Uterine metabolite profiles across early pregnancy, pseudopregnancy and induced decidualization in mice

Uterine tissue from outbred mice was sampled on days 1 and 4 of pregnancy and on day 5. On day 5, implantation sites and the segments between them were taken separately, after an intravenous dye marked the implantation sites. Day-5 uteri of pseudopregnant females, mated with vasectomized males, were also sampled. In a further set of pseudopregnant mice, sesame oil was infused into one uterine horn on day 4 to trigger decidualization without an embryo, and both that horn and the untouched contralateral horn were collected on day 8.

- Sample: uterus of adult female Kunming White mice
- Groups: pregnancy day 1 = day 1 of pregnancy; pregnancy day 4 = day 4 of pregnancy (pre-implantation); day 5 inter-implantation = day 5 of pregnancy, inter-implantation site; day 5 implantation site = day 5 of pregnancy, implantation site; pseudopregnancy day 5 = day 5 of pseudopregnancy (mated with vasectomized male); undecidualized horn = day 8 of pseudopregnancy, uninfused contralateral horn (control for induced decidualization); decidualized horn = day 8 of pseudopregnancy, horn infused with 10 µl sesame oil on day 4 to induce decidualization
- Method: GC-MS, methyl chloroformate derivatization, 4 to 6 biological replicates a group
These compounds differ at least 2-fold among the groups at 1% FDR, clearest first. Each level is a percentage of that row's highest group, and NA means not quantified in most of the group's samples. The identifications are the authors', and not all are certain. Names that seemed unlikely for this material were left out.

| metabolite | pregnancy day 1 | pregnancy day 4 | day 5 inter-implantation | day 5 implantation site | pseudopregnancy day 5 | undecidualized horn | decidualized horn |
| --- | --- | --- | --- | --- | --- | --- | --- |
| 2-Aminoadipic acid | 26 | 32 | 27 | 27 | 35 | 22 | 100 |
| Nicotinic acid | 32 | 26 | 56 | 55 | 41 | 55 | 100 |
| Adrenic acid | 39 | 62 | 100 | 43 | 58 | 26 | 14 |
| Glutaric acid | 31 | 41 | 35 | 42 | 44 | 38 | 100 |
| Cysteine | 40 | 46 | 51 | 35 | 43 | 61 | 100 |
| Ornithine | 97 | 100 | 41 | 24 | 44 | 29 | 25 |
| Serine | 56 | 58 | 83 | 40 | 79 | 85 | 100 |
| beta-Alanine | 45 | 52 | 69 | 59 | 77 | 100 | 94 |
| Malic acid | 64 | 58 | 59 | 74 | 55 | 34 | 100 |
| Dihomo-gamma-linolenic acid | 56 | 86 | 95 | 100 | 80 | 49 | 41 |
| Threonine | 41 | 53 | 76 | 52 | 73 | 66 | 100 |
| Lactic acid | 84 | 55 | 77 | 100 | 44 | 47 | 98 |
| Histidine | 43 | 46 | 81 | 36 | 67 | 67 | 100 |
| Docosahexaenoic acid | 37 | 72 | 100 | 56 | 52 | 22 | 32 |
| Linoleic acid | 56 | 58 | 60 | 100 | 55 | 40 | 80 |
| Docosapentaenoic acid | 53 | 73 | 100 | 69 | 78 | 51 | 38 |
| Creatinine | 87 | 68 | 79 | 50 | 87 | 100 | 74 |
| Fumaric acid | 90 | 75 | 71 | 89 | 60 | 46 | 100 |
| GABA | 85 | 100 | 47 | 48 | 64 | 52 | 71 |
| gamma-Linolenic acid | 90 | 94 | 100 | 93 | 95 | 44 | 54 |

Many small polar metabolites peak in the decidualized horn, among them 2-aminoadipic acid, glutaric acid, cysteine, serine, threonine, histidine, malic acid and fumaric acid. The long-chain omega-3 and related polyunsaturated fatty acids (docosahexaenoic, docosapentaenoic and adrenic acids) peak at day-5 inter-implantation sites and are lowest in the day-8 horns. Ornithine is highest on days 1 and 4 and falls thereafter. The decidualized horn received sesame oil, so its fatty acid content may partly reflect the infused oil.